== Metabolites detected in the fruit stalk of ripe yellow pepper (Capsicum annuum) by negative-ion LC-MS ==

The stalk (stipe) connects the pepper fruit to the plant and carries water and sugars into it. Stalks were taken from fully yellow ripe fruits, pooled by plant, extracted in methanol, acetonitrile and water, and profiled by untargeted reverse-phase UPLC-QTOF mass spectrometry in negative ion mode.

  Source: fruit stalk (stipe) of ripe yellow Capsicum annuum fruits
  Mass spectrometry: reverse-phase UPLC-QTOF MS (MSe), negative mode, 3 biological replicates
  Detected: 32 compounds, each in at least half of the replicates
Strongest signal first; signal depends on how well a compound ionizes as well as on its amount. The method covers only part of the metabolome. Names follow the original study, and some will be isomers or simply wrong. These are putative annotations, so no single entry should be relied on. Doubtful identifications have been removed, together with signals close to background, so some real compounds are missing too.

Isocitric acid; 9,12,13-TriHOME; Quinic acid; LPE 16:0; LPG 16:0; Malic acid; 9-HODE; Glutathione disulfide; Tryptophan; Palmitic acid; GMP; Ribose; LPC 18:2; LPC 18:0; Ferulic acid; UMP.
Protocatechuic acid; Astragalin; Phe-Tyr; Stearic acid; Guanosine; Abscisic acid glucose ester; 12,13-DiHOME; Adenine; Mannose 6-phosphate; Glyceric acid; Glutathione; UDP-galactose; Leu-Gln; Traumatic acid; Leu-Phe; Tyrosine.

Isocitric acid gives the strongest signal, followed by 9,12,13-TriHOME and quinic acid. Malic acid is also prominent. Isocitric acid may include citric acid, which has the same mass.